Procyanidin

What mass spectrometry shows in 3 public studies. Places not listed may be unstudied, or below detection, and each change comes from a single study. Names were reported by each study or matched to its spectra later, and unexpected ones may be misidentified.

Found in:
  needle (Cryptomeria fortunei) | 1 study
  leaf (Kandelia obovata) | 1 study
  callus (Rhododendron bailiense) | 1 study

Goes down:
  light (14 h light/10 h dark, 40 days) vs continuous darkness, in seedling-derived callus of Rhododendron bailiense: 4.7-fold (n=6)